LPC 16:1 (entries 1 to 154 of 309)

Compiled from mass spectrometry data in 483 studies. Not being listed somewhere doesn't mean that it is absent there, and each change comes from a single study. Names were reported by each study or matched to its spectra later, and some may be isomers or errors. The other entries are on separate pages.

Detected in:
  blood serum (Homo sapiens): 41 studies
  blood serum (Mus musculus): 38 studies
  blood plasma (Homo sapiens): 37 studies
  feces (Mus musculus): 32 studies
  liver (Mus musculus): 27 studies
  feces (Homo sapiens): 14 studies
  blood plasma (Mus musculus): 12 studies
  blood serum (Rattus norvegicus): 12 studies
  heart (Mus musculus): 9 studies
  colon contents (Mus musculus): 7 studies
  cecal contents (Mus musculus): 6 studies
  brain (Mus musculus): 6 studies
  blood plasma (Bos taurus): 4 studies
  cecal contents (Gallus gallus): 4 studies
  blood serum (Bos taurus): 3 studies
  gastrocnemius muscle (Mus musculus): 3 studies
  intestinal contents (Mus musculus): 3 studies
  hippocampus (Mus musculus): 3 studies
  blood serum (Ovis aries): 3 studies
  blood serum (Sus scrofa): 3 studies
  feces (Bos taurus): 2 studies
  rectal contents (Bos taurus): 2 studies
  cultured cells (Candida albicans): 2 studies
  blood serum (Capra hircus): 2 studies
  cultured cells (Chlorella sp.): 2 studies
  intestinal contents (Cyprinus carpio): 2 studies
  hepatopancreas (Eriocheir sinensis): 2 studies
  blood plasma (Gallus gallus): 2 studies
  HCT116 cells (Homo sapiens): 2 studies
  liver (Homo sapiens): 2 studies
  colon (Homo sapiens): 2 studies
  breast cancer cell lines (Homo sapiens): 2 studies
  saliva (Homo sapiens): 2 studies
  breast milk (Homo sapiens): 2 studies
  tear fluid (Homo sapiens): 2 studies
  synovial fluid (Homo sapiens): 2 studies
  blood plasma (Macaca mulatta with Plasmodium knowlesi): 2 studies
  cerebral cortex (Mus musculus): 2 studies
  bone marrow-derived dendritic cells (Mus musculus): 2 studies
  colon (Mus musculus): 2 studies
  skeletal muscle (Mus musculus): 2 studies
  skin (Mus musculus): 2 studies
  C2C12 cells (Mus musculus): 2 studies
  kidney (Mus musculus): 2 studies
  blood plasma (Ovis aries): 2 studies
  esophagus (Rattus norvegicus): 2 studies
  blood plasma (Rattus norvegicus): 2 studies
  liver (Rattus norvegicus): 2 studies
  feces (Rattus norvegicus): 2 studies
  cultured cells (Saccharomyces cerevisiae): 2 studies
  biceps femoris muscle (Sus scrofa): 2 studies
  blood plasma (Sus scrofa): 2 studies
  coral fragment (Acropora digitifera): 1 study
  intestinal contents (Acrossocheilus fasciatus): 1 study
  salivary gland (Aedes aegypti): 1 study
  skin (Ahaetulla prasina): 1 study
  skin (Anas platyrhynchos): 1 study
  feces (Andrias davidianus): 1 study
  brain (Apis mellifera): 1 study
  hindgut (Apis mellifera): 1 study
  liver (Aquarana catesbeiana): 1 study
  mycelium (Aspergillus fumigatus): 1 study
  polyp (Aurelia coerulea): 1 study
  polyp (Aurelia coerulea with Bacillus paramycoides): 1 study
  fruiting body (Auricularia heimuer): 1 study
  coelomic fluid (Azumapecten farreri): 1 study
  wing (Bombyx mori): 1 study
  Malpighian tubules (Bombyx mori): 1 study
  liver (Bos grunniens): 1 study
  jejunum (Bos grunniens): 1 study
  jejunum (Bos grunniens with Escherichia coli): 1 study
  jejunum (Bos grunniens with Escherichia coli with Pediococcus pentosaceus): 1 study
  rumen fluid (Bos taurus): 1 study
  jejunal contents (Bos taurus): 1 study
  colostrum (Bos taurus): 1 study
  root (Brassica rapa): 1 study
  young adult (Caenorhabditis elegans): 1 study
  copepodite (Calanus helgolandicus with Calanus finmarchicus): 1 study
  leaf (Camellia sinensis): 1 study
  cultured cells (Candida glabrata): 1 study
  ovary (Canis lupus familiaris): 1 study
  liver (Canis lupus familiaris): 1 study
  lung (Canis lupus familiaris): 1 study
  lung (Canis lupus familiaris with Toxocara canis): 1 study
  inflorescence (Cannabis sativa): 1 study
  blood plasma (Capra hircus): 1 study
  rumen fluid (Capra hircus): 1 study
  ovary (Capra hircus): 1 study
  uterus (Capra hircus): 1 study
  antler tip mesenchyme (Cervus nippon): 1 study
  cultured cells (Chaetoceros tenuissimus): 1 study
  fruit pith (Citrus reticulata): 1 study
  visceral mass (Corbicula fluminea): 1 study
  cultured cells (Coscinodiscus granii): 1 study
  cultured cells (Coscinodiscus granii with Lagenisma coscinodisci): 1 study
  CHO cells (Cricetulus griseus): 1 study
  tuber (Dioscorea polystachya): 1 study
  whole adult (Drosophila melanogaster): 1 study
  head (Drosophila melanogaster): 1 study
  whole body (Drosophila melanogaster): 1 study
  epidermis (Epinephelus fuscoguttatus x Epinephelus lanceolatus): 1 study
  blood serum (Felis catus): 1 study
  blood plasma (Gallus gallus with Mycoplasma synoviae): 1 study
  jejunal contents (Gallus gallus): 1 study
  blood serum (Gallus gallus): 1 study
  mycelium (Glomerella cingulata): 1 study
  cultured cells (Hannaella zeae): 1 study
  peripheral blood mononuclear cells (Homo sapiens): 1 study
  blood (Homo sapiens): 1 study
  Huh7 cells (Homo sapiens): 1 study
  HONE-1 cells (Homo sapiens): 1 study
  T47D cells (Homo sapiens): 1 study
  colorectal tumor (Homo sapiens): 1 study
  carotid atherosclerotic plaque (Homo sapiens): 1 study
  bronchoalveolar lavage fluid (Homo sapiens with Mycoplasma pneumoniae): 1 study
  iPSC-derived neural cells (Homo sapiens): 1 study
  aortic valve (Homo sapiens): 1 study
  HEK293T cells (Homo sapiens): 1 study
  MDA-MB-231 cells (Homo sapiens): 1 study
  bronchoalveolar lavage fluid (Homo sapiens): 1 study
  skeletal muscle (Homo sapiens): 1 study
  iPSC-derived brain organoids (Homo sapiens): 1 study
  heart left ventricle (Homo sapiens): 1 study
  neuroblastoma PDX-derived organoid cells (Homo sapiens): 1 study
  breast cancer xenograft (Homo sapiens with Mus musculus with Gallus gallus): 1 study
  LIM1215 cells (Homo sapiens): 1 study
  diabetic foot ulcer (Homo sapiens with Staphylococcus aureus): 1 study
  THLE-2 cells (Homo sapiens): 1 study
  NCI-H460 cells (Homo sapiens): 1 study
  HEC-1-B cells (Homo sapiens): 1 study
  left atrial appendage (Homo sapiens): 1 study
  N/TERT-1 cells (Homo sapiens): 1 study
  786-O xenograft tumor (Homo sapiens with Mus musculus): 1 study
  glioma cells (Homo sapiens): 1 study
  kidney (Homo sapiens): 1 study
  biliary organoids (Homo sapiens): 1 study
  Hep3B cells (Homo sapiens): 1 study
  cortical organoids (Homo sapiens): 1 study
  AGS cells (Homo sapiens with Helicobacter pylori): 1 study
  AGS cells (Homo sapiens with Helicobacter pylori with Latilactobacillus sakei): 1 study
  AGS cells (Homo sapiens): 1 study
  corneal epithelial cells (Homo sapiens): 1 study
  corneal epithelial cells (Homo sapiens with Panax notoginseng): 1 study
  A2780/DDP cells (Homo sapiens): 1 study
  breast (Homo sapiens): 1 study
  bronchial epithelial lining fluid (Homo sapiens): 1 study
  sputum (Homo sapiens): 1 study
  Ramos cells (Homo sapiens): 1 study
  blood plasma (Homo sapiens with Trypanosoma brucei): 1 study
  HEK293 cells (Homo sapiens): 1 study
  oropharynx (Homo sapiens): 1 study
  uterine fluid (Homo sapiens): 1 study
  meningioma (Homo sapiens): 1 study
  blood plasma (Homo sapiens with Plasmodium falciparum): 1 study